## 3-Methylcrotonylglycine

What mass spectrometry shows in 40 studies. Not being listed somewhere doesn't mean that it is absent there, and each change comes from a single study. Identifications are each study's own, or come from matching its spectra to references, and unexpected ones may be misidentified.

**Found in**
• urine (Homo sapiens): 8 studies
• blood serum (Mus musculus): 8 studies
• blood serum (Homo sapiens): 3 studies
• feces (Homo sapiens): 3 studies
• liver (Mus musculus): 3 studies
• blood plasma (Mus musculus): 2 studies
• blood serum (Rattus norvegicus): 2 studies
• blood serum (Sus scrofa): 2 studies
• blood plasma (Bos taurus): 1 study
• milk (Bos taurus): 1 study
• feces (Bos taurus): 1 study
• rectal contents (Bos taurus): 1 study
• blood serum (Bos taurus): 1 study
• blood serum (Capra hircus): 1 study
• feces (Mus musculus): 1 study
• kidney (Mus musculus): 1 study
• fetal serum (Mus musculus): 1 study
• blood serum (Ovis aries): 1 study

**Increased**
• heat stress vs normal control, in blood serum of dairy goats: 1.6-fold (n=6)
• calorie restriction (fasted overnight) vs ad libitum feeding (not fasted), in blood serum of 87-week-old female C57BL/6J mice: 5.2-fold (n=8)
• calorie restriction in two meals (fasted overnight) vs ad libitum feeding (not fasted), in blood serum of 87-week-old female C57BL/6J mice: 3.9-fold (n=8)
• 4 h time-restricted feeding (fasted overnight) vs ad libitum feeding (not fasted), in blood serum of 87-week-old female C57BL/6J mice: 4.4-fold (n=7)
• 8 h time-restricted feeding (fasted overnight) vs ad libitum feeding (not fasted), in blood serum of 87-week-old female C57BL/6J mice: 3.4-fold (n=7)